Title: Metabolites detected in colonic contents of healthy male C57BL/6 mice by negative-mode LC-MS

Colonic contents were collected from healthy male C57BL/6 mice given vehicle, the control group of a study of experimental colitis. The material is a mixture of undigested food, host secretions such as bile and mucus, shed cells and the resident gut bacteria. Extracts were analysed by reverse-phase liquid chromatography with high-resolution mass spectrometry, detecting ions in negative mode.

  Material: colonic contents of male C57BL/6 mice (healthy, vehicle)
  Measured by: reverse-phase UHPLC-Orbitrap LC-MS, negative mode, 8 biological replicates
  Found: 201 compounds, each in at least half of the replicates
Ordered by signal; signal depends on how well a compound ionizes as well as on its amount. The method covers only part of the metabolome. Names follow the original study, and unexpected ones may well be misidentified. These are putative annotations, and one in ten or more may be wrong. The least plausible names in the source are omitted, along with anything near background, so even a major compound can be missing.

1. 7-Ketodeoxycholic acid
2. LPE 18:1
3. Deoxycholic acid
4. Deoxyinosine
5. Tyrosine
6. Succinic acid
7. Xanthine
8. Tryptophan
9. Glutamic acid
10. Uridine
11. Pantothenic acid
12. Deoxyuridine
13. Ile-Asp
14. N-Acetylglutamic acid
15. LPC 18:2
16. Citric acid
17. Uric acid
18. 3-Methyl-2-oxovaleric acid
19. Aspartic acid
20. Glucuronic acid
21. Deoxyguanosine
22. Malic acid
23. Xanthosine
24. Ketoleucine
25. 4-Pyridoxic acid
26. Hypoxanthine
27. Phe-Glu
28. Leu-Glu
29. N-Acetylaspartic acid
30. Azelaic acid
31. Glu-Thr
32. Suberic acid
33. Threonic acid
34. Sebacic acid
35. Gly-Leu
36. Threonine
37. Ile-Glu
38. Glycodeoxycholic acid
39. Guanosine
40. Glutamine
41. Ala-Glu
42. LPC 20:4
43. Glu-Asn
44. Ala-Asp
45. Citrulline
46. Gly-Phe
47. Ile-Thr
48. Met-Gly
49. Ser-Leu
50. Phe-Asp
51. Pro-Ile
52. 2-Oxoglutaric acid
53. Val-Pro
54. Leu-Gln
55. N-Acetylleucine
56. Kynurenic acid
57. Pyruvic acid
58. Tyr-Glu
59. 9,10-DiHOME
60. 3-Hydroxybutyric acid
61. Tyr-Asp
62. Serine
63. Val-Glu
64. Ala-Leu
65. p-Cresol sulfate
66. N-Acetylphenylalanine
67. Thr-Ser
68. Riboflavin
69. Glycochenodeoxycholic acid
70. Pro-Leu
71. Gly-Val
72. Alanine
73. Leu-Ser
74. 2-Hydroxyglutaric acid
75. Ureidopropionic acid
76. Hydroxyphenyllactic acid
77. Glycerophosphoinositol
78. Glu-Asp
79. Nicotinic acid
80. Leu-Ile
81. Indoxyl sulfate
82. Ala-Asn
83. LPC 20:3
84. Asp-Ile
85. 4-Hydroxycinnamic acid
86. Ala-Ile
87. Val-Leu
88. myo-Inositol
89. Val-Val
90. Phenylpyruvic acid
91. Val-Asn
92. Phe-Thr
93. Phe-Gln
94. Leu-Thr
95. 2-Hydroxybutyric acid
96. Ala-Ser
97. Phe-Ser
98. Glyceric acid
99. Ala-Met
100. Asp-Glu
101. Thr-Ile
102. Tyr-Thr
103. N-Acetyltyrosine
104. 2-Oxobutanoic acid
105. Glutaric acid
106. Gly-Trp
107. 3-Hydroxymyristic acid
108. Xanthurenic acid
109. Sorbitol
110. Thr-Phe
111. Leu-Asp
112. Gly-Lys
113. Val-Ser
114. N-Acetyllysine
115. Ile-Val
116. Ferulic acid
117. Thr-Ala
118. dCMP
119. Asn-Met
120. Asn-Ser
121. 3-Hydroxy-3-methylglutaric acid
122. Ser-Met
123. Ile-Leu
124. 2-Hydroxy-3-methylpentanoic acid
125. Lys-His
126. His-Ile
127. His-Thr
128. Val-Met
129. Asn-Asp
130. Leu-Ala
131. Phenol sulfate
132. Raffinose
133. Asn-Tyr
134. Phe-Gly
135. Ile-Phe
136. UMP
137. Indolelactic acid
138. N-Lactoylleucine
139. Pro-Trp
140. Dihydrocaffeic acid
141. N-Acetylvaline
142. Leu-Lys
143. Leu-Tyr
144. N-Acetylglutamine
145. Leu-Met
146. Enterodiol
147. Thr-Pro
148. Caffeic acid
149. Thr-Met
150. N2-Acetylornithine
151. 2-Oxoadipic acid
152. Gly-Asp
153. N-Formylmethionine
154. AMP
155. Thr-Tyr
156. Gly-Ser
157. NAD+
158. Leu-Trp
159. Indole-3-carboxaldehyde
160. Phe-Tyr
161. Tyr-Ser
162. Thr-Lys
163. Trp-Pro
164. 2-Oxo-4-methylthiobutanoic acid
165. Met-Tyr
166. Allantoin
167. Hippuric acid or 2-Methylhippuric acid
168. Ala-Trp
169. Hexanoylglycine
170. Phe-Arg
171. Pimelic acid
172. Lys-Thr
173. Orotic acid
174. His-Arg
175. Asp-Met
176. Adipic acid
177. Phenylpropionylglycine
178. Phenylacetylglycine
179. Lys-Tyr
180. Imidazolepropionic acid
181. dGMP
182. Dihydrodaidzein
183. 4-Hydroxybenzoic acid
184. Met-Asp
185. Acetylglycine
186. Isovalerylglycine
187. His-Trp
188. Asp-Phe
189. Malonic acid
190. 2-Methylbutyrylglycine
191. Protocatechuic acid
192. N-Acetyltryptophan
193. Phenylacetylglutamine
194. 4-Hydroxyphenylacetic acid
195. Pro-Hyp
196. 3-Hydroxybenzoic acid
197. N-Acetylarginine
198. Vanillic acid
199. Glycitein
200. Arg-Gly
201. Ser-Lys

Secondary bile acids lead the list, with 7-ketodeoxycholic acid and deoxycholic acid formed when gut bacteria modify bile acids secreted by the liver. Nucleosides, free amino acids, organic acids and a long series of dipeptides from protein digestion follow, alongside plant-derived phenolics and soy isoflavone metabolites from the chow. Ranking reflects signal strength, which also depends on how readily each compound ionizes.